Metabolites in rhizosphere soil of peanut (Arachis hypogaea) grown in long-term monoculture, negative-mode LC-MS

Peanut had been grown alone every year for eight years in a field trial on acidic red clay soil in subtropical China. At flowering, the soil clinging to the roots was brushed off, freeze-dried and extracted with acetonitrile, isopropanol and water for untargeted reverse-phase LC-MS in negative ion mode. Rhizosphere soil mixes root exudates, microbial products and decaying plant residues. Peanut is a legume that forms nitrogen-fixing root nodules with Bradyrhizobium.

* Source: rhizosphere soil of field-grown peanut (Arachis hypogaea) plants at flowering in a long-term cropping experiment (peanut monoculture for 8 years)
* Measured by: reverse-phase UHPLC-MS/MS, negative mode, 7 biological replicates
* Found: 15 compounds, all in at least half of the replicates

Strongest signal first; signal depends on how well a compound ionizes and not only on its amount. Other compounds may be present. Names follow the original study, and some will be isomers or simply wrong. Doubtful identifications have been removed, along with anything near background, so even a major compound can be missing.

* Linoleic acid
* Vanillic acid
* Allantoin
* Formononetin
* 4-Hydroxycinnamic acid
* Medicarpin
* Vanillin
* Rhamnose
* Syringic acid
* Scopoletin
* Syringaldehyde
* Ferulic acid
* Pantothenic acid
* Protocatechuic acid
* Glutamic acid

Many of the listed compounds are simple phenolics typical of lignin and phenylpropanoid breakdown, including vanillic, syringic, ferulic, protocatechuic and 4-hydroxycinnamic acids with vanillin and syringaldehyde. The legume isoflavonoid formononetin and the pterocarpan phytoalexin medicarpin are also prominent. Because this is a soil extract, the compounds cannot be assigned to plant, microbe or residue origin from these data alone. The replicates are subplot samples from three field plots, so they are not fully independent.